## DG 36:4

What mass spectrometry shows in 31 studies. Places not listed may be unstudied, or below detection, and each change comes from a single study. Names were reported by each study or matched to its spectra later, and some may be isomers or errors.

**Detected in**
  blood plasma (Homo sapiens) [4 studies]
  blood serum (Homo sapiens) [2 studies]
  liver (Mus musculus) [2 studies]
  seedling (Arabidopsis thaliana) [1 study]
  copepodite (Calanus helgolandicus with Calanus finmarchicus) [1 study]
  seed (Chenopodium album) [1 study]
  seed (Chenopodium formosanum) [1 study]
  seed (Chenopodium quinoa) [1 study]
  blood (Homo sapiens) [1 study]
  skeletal muscle (Homo sapiens) [1 study]
  heart left ventricle (Homo sapiens) [1 study]
  neuroblastoma PDX-derived organoid cells (Homo sapiens) [1 study]
  breast milk (Homo sapiens) [1 study]
  gingiva (Homo sapiens) [1 study]
  HepG2 cells (Homo sapiens) [1 study]
  OVCAR-8 cells (Homo sapiens) [1 study]
  gastrocnemius muscle (Mus musculus) [1 study]
  skeletal muscle (Mus musculus) [1 study]
  C2C12 cells (Mus musculus) [1 study]
  heart (Mus musculus) [1 study]
  inner ear (Mus musculus) [1 study]
  brown adipose tissue (Mus musculus) [1 study]
  cerebral cortex (Mus musculus) [1 study]
  liver (Rattus norvegicus) [1 study]
  blood serum (Sus scrofa) [1 study]
  leaf (Zea mays) [1 study]

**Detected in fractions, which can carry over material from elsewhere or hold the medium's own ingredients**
  blood plasma, very-low-density lipoproteins (Homo sapiens) [1 study]
  BV-2 cells, culture medium (Mus musculus) [1 study]
  brain, synaptic junctions (Mus musculus) [1 study]
  hepatocytes, lipid droplets (Mus musculus) [1 study]
  brain, crude synaptosomal fraction (Rattus norvegicus) [1 study]
  brain, synaptosomes (Rattus norvegicus) [1 study]
  brain, synaptic junctions (Rattus norvegicus) [1 study]

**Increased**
  human HepG2 hepatoma cells | palmitate (0.25 mM, 24 h) vs untreated | 2x (n=3)
  human OVCAR-8 ovarian carcinoma cells | MMD knockout (empty vector) vs non-targeting control | 2.1x (n=3)
  human OVCAR-8 ovarian carcinoma cells | MBOAT7 sgRNA vs non-targeting sgRNA, both with MMD overexpression | 1.5x (n=3)

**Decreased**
  mouse C2C12 cells | Scd1 knockout vs wild type, both differentiated with 10 µM oleic acid | 1.7x (n=3)
  heart of mice | Taz knockout vs wild type, both on control chow | 1.5x (n=6)
  human OVCAR-8 ovarian carcinoma cells | MMD re-expression vs empty vector, both in MMD knockout | 3.4x (n=3)